## Metabolites detected in feces of osteosarcoma-bearing C3H mice on normal or methionine-restricted diets (HILIC, negative mode)

Feces were collected from C3H mice carrying tumours grown in the tibia from the mouse osteosarcoma line DuNN, in which Mtap was knocked down by shRNA. MTAP recycles methylthioadenosine back into the methionine cycle, and tumours that lack it depend heavily on methionine metabolism. The mice were fed either a normal diet or a methionine-restricted diet. The compounds listed were detected across all of these mice together by untargeted HILIC LC-MS/MS in negative ion mode.

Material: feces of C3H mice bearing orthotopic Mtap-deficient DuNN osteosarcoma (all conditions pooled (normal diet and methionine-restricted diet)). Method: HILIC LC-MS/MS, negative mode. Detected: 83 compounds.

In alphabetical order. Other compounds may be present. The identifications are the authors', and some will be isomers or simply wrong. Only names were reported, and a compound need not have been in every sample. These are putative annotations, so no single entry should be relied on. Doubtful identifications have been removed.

- 12-Ketodeoxycholic acid
- 13-HODE
- 2-Hydroxy-3-methylbutyric acid
- 2-Hydroxyglutaric acid
- 2-Hydroxyisobutyric acid
- 2-Oxoadipic acid
- 2-Oxobutanoic acid
- 2-Oxoglutaric acid
- 3-Hydroxy-3-methylglutaric acid
- 3-Hydroxyanthranilic acid
- 3-Hydroxyisovaleric acid
- 3-Methyl-2-oxobutanoic acid
- 3-Methyl-2-oxovaleric acid
- 4-Hydroxyphenylpyruvic acid
- 5-Hydroxyindoleacetic acid
- 9,10-Dihydroxy-12-octadecenoic acid
- Adenine
- Adipic acid
- Adrenic acid
- Alanine
- Allantoin
- Arabinose
- Arachidonic acid
- Azelaic acid
- Benzoic acid
- Cholesterol sulfate
- Cholic acid
- Citric acid
- Deoxycholic acid
- Deoxyinosine
- Desaminotyrosine
- Dihydrocaffeic acid
- Docosapentaenoic acid
- FA 20:1
- Ferulic acid
- Fructose
- Fucose
- Galactose
- Glucuronic acid
- Glutaric acid
- Glyceric acid
- Glycolic acid
- Hypoxanthine
- Kynurenic acid
- Leucine
- LPE 18:1
- Malic acid
- Maltotetraose
- Maltotriose
- Methionine
- Methylmalonic acid
- Methylsuccinic acid
- Myristic acid
- N-Acetylalanine
- N-Acetylglucosamine
- N-Acetylglutamic acid
- N-Acetylmuramic acid
- N-Acetylneuraminic acid
- Pentadecanoic acid
- Phenylpyruvic acid
- Phosphate
- Pimelic acid
- Pyroglutamic acid
- Pyrophosphate
- Pyruvic acid
- Quinic acid
- Rhamnose
- Serine
- Stearic acid
- Suberic acid
- Succinic acid
- Taurine
- Taurochenodeoxycholic acid
- Taurocholic acid
- Threonine
- Thymidine
- Tyrosine
- Uracil
- Uridine
- Urocanic acid
- Xanthine
- Xanthurenic acid
- Xylose

The list includes several bile acids, both conjugated forms such as taurocholic acid and bacterially modified ones such as deoxycholic and 12-ketodeoxycholic acid, which reflects microbial processing in the gut. Plant-derived compounds such as ferulic and quinic acid most likely come from the chow, dihydrocaffeic acid from microbial reduction of dietary caffeic acid, and N-acetylmuramic acid from bacterial cell walls. Because the list pools mice on both diets, it says nothing about which compounds the diet alters.